BMP 16:0_22:6

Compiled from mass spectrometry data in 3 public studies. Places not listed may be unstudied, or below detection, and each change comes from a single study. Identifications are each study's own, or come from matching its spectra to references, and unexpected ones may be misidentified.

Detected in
- HEC-1-B cells (Homo sapiens): 1 study
- SW1990 cells (Homo sapiens): 1 study
- hepatocytes (Mus musculus): 1 study

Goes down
- human SW1990 pancreatic cancer cells; JTC801 (3.5 µM, 12 h) vs untreated: 2.6-fold (n=6)